Whole-blood metabolites in elderly people with dementia compared with healthy elderly people (positive-mode HILIC LC-MS)

Fasting venous whole blood was collected from hospitalized elderly patients with dementia, diagnosed by clinical criteria with cognitive testing and MRI of hippocampal atrophy and recorded as Alzheimer's disease, and from healthy elderly volunteers living in the community. Samples were quenched in cold methanol so that red-cell metabolites are included, then profiled by hydrophilic-interaction LC-MS in positive ion mode. Ergothioneine is a sulfur-containing antioxidant that humans obtain only from food, mainly mushrooms, and concentrate in red cells.

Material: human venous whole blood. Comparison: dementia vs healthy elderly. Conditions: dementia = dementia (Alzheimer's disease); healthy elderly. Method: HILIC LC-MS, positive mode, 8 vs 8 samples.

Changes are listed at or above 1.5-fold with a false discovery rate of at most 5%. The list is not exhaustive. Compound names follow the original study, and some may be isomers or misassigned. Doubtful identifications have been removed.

Of 63 compounds compared, none was higher and 2 lower in “dementia” than in “healthy elderly”.

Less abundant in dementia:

| compound | fold change | replicates agreeing | q |
| --- | --- | --- | --- |
| S-Methylergothioneine | 3.8× | 8/8 | 0.006 |
| Ergothioneine | 2× | 8/8 | 0.04 |

Ergothioneine and its methylated derivative S-methylergothioneine, which are closely related in structure and origin, are lower in the patients. Because ergothioneine comes entirely from the diet, differences in food intake between hospitalized patients and community-living volunteers, as well as medications, may contribute alongside the disease itself.